Brain metabolites changed 8 weeks after distal middle cerebral artery occlusion in aged mice, compared with sham

Aged male C57BL/6J mice received a distal middle cerebral artery occlusion or a sham operation, and tissue was collected eight weeks later. Peri-infarct tissue covering cortex, hippocampus and thalamus, excluding the lesion, was compared with matching tissue from sham-operated mice. This is a chronic recovery stage, when inflammation and white matter degeneration persist near the lesion.

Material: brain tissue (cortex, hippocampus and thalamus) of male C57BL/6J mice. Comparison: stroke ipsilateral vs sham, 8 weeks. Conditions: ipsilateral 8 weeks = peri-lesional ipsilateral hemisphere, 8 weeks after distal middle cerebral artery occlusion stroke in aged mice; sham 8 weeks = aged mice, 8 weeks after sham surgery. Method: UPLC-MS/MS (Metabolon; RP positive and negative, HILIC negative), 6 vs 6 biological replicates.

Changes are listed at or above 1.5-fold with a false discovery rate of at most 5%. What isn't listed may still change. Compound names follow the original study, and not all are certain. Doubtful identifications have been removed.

Of 639 compounds tested, 20 were higher and 5 lower in “ipsilateral 8 weeks” than in “sham 8 weeks”.

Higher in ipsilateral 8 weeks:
Mannose | 3.2×, 5/5 agree
Dihydroxyacetone phosphate | 2.6×, 6/6 agree
Mannose 6-phosphate | 2.5×, 6/6 agree
Glucose | 2.3×, 5/6 agree
Galactose 1-phosphate | 2.2×, 6/6 agree
2-Hydroxybehenic acid | 1.8×, 6/6 agree
Cerebronic acid (tentative) | 1.8×, 6/6 agree
Glucose 6-phosphate | 1.8×, 6/6 agree
Stachydrine | 1.8×, 6/6 agree
CAR 4:0 | 1.8×, 6/6 agree
S-Lactoylglutathione | 1.7×, 6/6 agree
LPC 24:0 | 1.7×, 6/6 agree
Sedoheptulose | 1.6×, 6/6 agree
CAR 3:0 | 1.6×, 6/6 agree
Uric acid | 1.6×, 6/6 agree
Galactosylhydroxylysine | 1.6×, 6/6 agree
CAR 6:0;OH | 1.6×, 6/6 agree
CAR 4:0;OH | 1.6×, 6/6 agree
Leu-Ala | 1.6×, 6/6 agree
Trigonelline | 1.5×, 6/6 agree

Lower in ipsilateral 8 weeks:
NADH | 2.2×, 6/6 agree
NMN | 1.7×, 6/6 agree
NAD+ | 1.6×, 6/6 agree
Cysteinylglycine disulfide (tentative) | 1.6×, 6/6 agree
Cer 38:1;O2 (tentative) | 1.5×, 6/6 agree

Free sugars and sugar phosphates lead the increases: mannose, dihydroxyacetone phosphate, mannose 6-phosphate, glucose, galactose 1-phosphate and glucose 6-phosphate. The 2-hydroxy very-long-chain fatty acids cerebronic acid and 2-hydroxybehenic acid, LPC 24:0 and several short-chain acylcarnitines are also higher. NADH, NAD+ and their precursor NMN are lower.